## Pinitol

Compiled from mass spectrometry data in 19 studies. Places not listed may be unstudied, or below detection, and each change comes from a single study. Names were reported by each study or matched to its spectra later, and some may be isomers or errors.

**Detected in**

• shoot (Lotus japonicus) — 2 studies
• taproot (Beta vulgaris) — 1 study
• rumen fluid (Bos taurus) — 1 study
• needle (Cryptomeria fortunei) — 1 study
• seed (Glycine max) — 1 study
• feces (Homo sapiens) — 1 study
• leaf (Kandelia obovata) — 1 study
• shoot (Lotus burttii) — 1 study
• shoot (Lotus corniculatus) — 1 study
• shoot (Lotus creticus) — 1 study
• shoot (Lotus filicaulis) — 1 study
• shoot (Lotus tenuis) — 1 study
• shoot (Lotus uliginosus) — 1 study
• root (Medicago sativa) — 1 study
• leaf (Medicago sativa) — 1 study
• feces (Mus musculus) — 1 study
• feces (Mus musculus with Saccharomyces boulardii) — 1 study
• colon contents (Mus musculus) — 1 study
• urine (Rattus norvegicus) — 1 study
• grassland soil (microbial community) — 1 study
• pasture forage (microbial community) — 1 study
• rhizosphere soil (microbial community with Glycine max) — 1 study
• sediment porewater (microbial community) — 1 study

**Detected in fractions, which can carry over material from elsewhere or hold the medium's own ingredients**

• root exudate, root exudates (Achillea millefolium) — 1 study
• root exudate, root exudates (Alopecurus pratensis) — 1 study
• root exudate, root exudates (Arrhenatherum elatius) — 1 study
• root exudate, root exudates (Dactylis glomerata) — 1 study
• root exudate, root exudates (Galium mollugo) — 1 study
• root, root exudates (Galium mollugo) — 1 study
• root exudate, root exudates (Galium verum) — 1 study
• root, root exudates (Galium verum) — 1 study
• root exudate, root exudates (Lolium perenne) — 1 study
• root exudate, root exudates (Plantago lanceolata) — 1 study
• root exudate, root exudates (Poa pratensis) — 1 study
• root exudate, root exudates (Ranunculus acris) — 1 study

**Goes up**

• shoots of Lotus corniculatus var. San Gabriel plants | NaCl up to 150 mM vs no added salt | 2.1× (n=6)
• shoots of Lotus uliginosus var. LE G27 plants | NaCl up to 150 mM vs no added salt | 21× (n=6)
• shoots of Lotus uliginosus var. LE G27 plants | gradual NaCl stress up to 150 mM vs control | 16× (n=6)
• shoots of Lotus corniculatus var. San Gabriel plants | gradual NaCl up to 150 mM vs no added salt | 3.8× (n=6)
• shoots of Lotus japonicus MG-20 plants | gradual NaCl up to 150 mM vs no added salt | 1.6× (n=6)
• shoots of Lotus uliginosus LE G27 plants | gradual NaCl up to 150 mM vs no added salt | 15× (n=5)

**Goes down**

• shoots of Lotus filicaulis plants | gradual NaCl stress up to 150 mM vs control | 1.7× (n=6)